TG 16:1_16:1_18:1

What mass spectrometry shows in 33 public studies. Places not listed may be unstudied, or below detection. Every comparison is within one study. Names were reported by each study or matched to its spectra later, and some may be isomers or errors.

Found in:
  liver (Mus musculus) | 3 studies
  blood plasma (Homo sapiens) | 2 studies
  embryo (Anopheles gambiae) | 1 study
  whole organism (Aphis gossypii) | 1 study
  coelomic fluid (Azumapecten farreri) | 1 study
  BmN cells (Bombyx mori) | 1 study
  whole adult (Drosophila melanogaster) | 1 study
  HCT116 cells (Homo sapiens) | 1 study
  HEC-1-B cells (Homo sapiens) | 1 study
  HepG2 cells (Homo sapiens) | 1 study
  OVCAR-8 cells (Homo sapiens) | 1 study
  PANC-1 cells (Homo sapiens) | 1 study
  SW1990 cells (Homo sapiens) | 1 study
  larva (Lysiphlebia japonica) | 1 study
  pupa (Lysiphlebia japonica) | 1 study
  skin wound (Mus musculus) | 1 study
  heart (Mus musculus) | 1 study
  blood plasma (Mus musculus) | 1 study
  skin (Mus musculus) | 1 study
  C2C12 cells (Mus musculus) | 1 study
  hepatocytes (Mus musculus) | 1 study
  milk (Mus musculus) | 1 study
  renal proximal tubule cells (Mus musculus) | 1 study
  cultured cells (Mycobacterium smegmatis) | 1 study
  cultured cells (Mycolicibacterium smegmatis) | 1 study
  cultured cells (Saccharomyces cerevisiae) | 1 study
  backfat (Sus scrofa) | 1 study
  abdominal subcutaneous adipose tissue (Sus scrofa) | 1 study
  perivascular adipose tissue (Sus scrofa) | 1 study
  bone marrow adipose tissue (Sus scrofa) | 1 study
  mesenteric adipose tissue (Sus scrofa) | 1 study
  epicardial adipose tissue (Sus scrofa) | 1 study
  omental adipose tissue (Sus scrofa) | 1 study
  subcutaneous adipose tissue (Sus scrofa) | 1 study
  intermuscular adipose tissue (Sus scrofa) | 1 study
  mammary adipose tissue (Sus scrofa) | 1 study
  pericardial adipose tissue (Sus scrofa) | 1 study
  perirenal adipose tissue (Sus scrofa) | 1 study
  retroperitoneal adipose tissue (Sus scrofa) | 1 study
  spleen-associated adipose tissue (Sus scrofa) | 1 study
  liver (Sus scrofa) | 1 study
  larva (Tenebrio molitor) | 1 study
  larva (Thitarodes xiaojinensis) | 1 study
  larva (Thitarodes xiaojinensis with Ophiocordyceps sinensis) | 1 study

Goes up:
  GM-CSF bone marrow-derived dendritic cells from C57BL/6J mice; HSV-1 infection (18 h) vs mock: 2.7× (n=5)
  human HepG2 hepatoma cells; palmitate (0.25 mM, 24 h) vs untreated: 4.2× (n=3)
  whole bodies of the parasitoid wasp Lysiphlebia japonica dissected from cotton-melon aphids; pupae vs 3-day-old larvae: 2.8× (n=6)

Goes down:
  embryos laid by blood-fed Anopheles gambiae females; maternal AgTL2 knockdown vs dsGFP control, embryos at 22-24 h after laying: 2.2× (n=3)
  embryos laid by blood-fed Anopheles gambiae females; maternal AgTL2 knockdown vs dsGFP control, embryos at 36-38 h after laying: 4.2× (n=3)
  embryos laid by blood-fed Anopheles gambiae females; 36-38 h vs 4-6 h after laying, dsGFP control embryos: 1.7× (n=3)
  human HCT116 colorectal cancer cells; ECI2 overexpression vs negative control vector: 1.8× (n=3)
  human SW1990 pancreatic cancer cells; JTC801 (3.5 µM, 12 h) vs untreated: 3.1× (n=6)